# Gln-Ile

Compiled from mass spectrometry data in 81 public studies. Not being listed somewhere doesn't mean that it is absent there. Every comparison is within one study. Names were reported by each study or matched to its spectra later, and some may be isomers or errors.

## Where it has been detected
feces (Mus musculus) | 11 studies
colon contents (Mus musculus) | 8 studies
feces (Homo sapiens) | 5 studies
cecal contents (Mus musculus) | 4 studies
feces (Rattus norvegicus) | 3 studies
rumen fluid (Bos taurus) | 2 studies
cecal contents (Gallus gallus) | 2 studies
cultured cells (Klebsiella pneumoniae) | 2 studies
intestinal contents (Acrossocheilus fasciatus) | 1 study
hindgut (Apis mellifera) | 1 study
leaf (Arabidopsis thaliana) | 1 study
leaf (Arabidopsis thaliana with Pseudomonas syringae) | 1 study
fruiting body (Auricularia heimuer) | 1 study
cultured cells (Bacillus siamensis) | 1 study
rectal contents (Bos taurus) | 1 study
feces (Bos taurus) | 1 study
skeletal muscle (Capra hircus) | 1 study
rumen fluid (Capra hircus) | 1 study
cultured cells (Chlorella) | 1 study
cultured cells (Chlorella sp.) | 1 study
cultured cells (Chromochloris zofingiensis) | 1 study
pistil (Clematis) | 1 study
intestine (Ctenopharyngodon idella) | 1 study
root (Cucurbita pepo) | 1 study
hindgut (Cyprinus carpio) | 1 study
hindgut (Cyprinus carpio with Aeromonas hydrophila) | 1 study
intestinal contents (Cyprinus carpio) | 1 study
jejunal contents (Gallus gallus) | 1 study
leaf (Glycine max) | 1 study
root (Glycine max) | 1 study
seed (Glycine max) | 1 study
stem (Glycine max) | 1 study
cultured cells (Hannaella zeae) | 1 study
myometrium (Homo sapiens) | 1 study
HepG2 cells (Homo sapiens) | 1 study
colon (Homo sapiens) | 1 study
saliva (Homo sapiens) | 1 study
intestinal contents (Micropterus salmoides) | 1 study
intestinal contents (Mus musculus) | 1 study
cecal contents (Mus musculus with Clostridioides difficile) | 1 study
feces (Mus musculus with Romboutsia ilealis) | 1 study
colon (Mus musculus) | 1 study
colonic contents (Mus musculus) | 1 study
gut contents (Mus musculus) | 1 study
liver (Mus musculus) | 1 study
rumen fluid (Ovis aries) | 1 study
rhizome (Paris fargesii) | 1 study
rhizome (Paris forrestii) | 1 study
rhizome (Paris polyphylla var. yunnanensis) | 1 study
cecal contents (Rattus norvegicus) | 1 study
liver (Silurus meridionalis) | 1 study
intestinal contents (Siniperca chuatsi) | 1 study
feces (Trachemys scripta elegans) | 1 study
fermented mung bean sour liquid (microbial community with Vigna radiata) | 1 study
fermented vegetable (microbial community with Brassica napus with Allium chrysanthum) | 1 study

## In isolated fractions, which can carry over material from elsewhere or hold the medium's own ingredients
cultured cells, culture medium (Akkermansia muciniphila) | 1 study
cultured cells, culture medium (Enterococcus faecium) | 1 study
leaf, nanovesicles (Eruca vesicaria subsp. sativa) | 1 study
Caco-2 cells, culture medium (Homo sapiens) | 1 study
synthetic bacterial community culture, culture medium (microbial community) | 1 study

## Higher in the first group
DSS-induced colitis vs healthy control, in cecal contents of C57 mice: 2.2-fold (n=8)
LPS+OVA airway inflammation vs PBS control, females, in caecal contents of juvenile BALB/c mice: 2-fold (n=5)
royal jelly vs no supplement, both on ethanol diet, in feces of male C57BL/6J mice: 2.3-fold (n=6)
6 h vs 1 h of fermentation, in mung bean sour liquid, a traditionally fermented food: 3.6-fold (n=6)
12 h vs 1 h of fermentation, in mung bean sour liquid, a traditionally fermented food: 2.8-fold (n=6)
24 h vs 1 h of fermentation, in mung bean sour liquid, a traditionally fermented food: 4.4-fold (n=6)
200 mM NaCl vs water (1 day), in roots of Cucurbita pepo cv. Xinhu 105 seedlings: 2.1-fold (n=3)

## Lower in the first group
15 ppt vs 1 ppt salinity, both with 100 µg/L norfloxacin, in cells of the halotolerant microalga Chlorella sp. AMC-2 grown in synthetic aquaculture wastewater with 100 µg/L norfloxacin: 27-fold (n=3)
Sphingomonas paucimobilis-conditioned vs uninoculated LB medium, in LB broth culture supernatant for Sphingomonas paucimobilis: 27-fold (n=3)